== NAE 14:0 ==

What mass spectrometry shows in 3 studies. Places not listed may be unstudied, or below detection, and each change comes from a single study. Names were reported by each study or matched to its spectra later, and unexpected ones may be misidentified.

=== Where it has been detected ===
  rumen fluid (Bos taurus): 1 study
  bronchial epithelial lining fluid (Homo sapiens): 1 study
  nasal lavage fluid (Homo sapiens): 1 study
  sputum (Homo sapiens): 1 study
  feces (Mus musculus): 1 study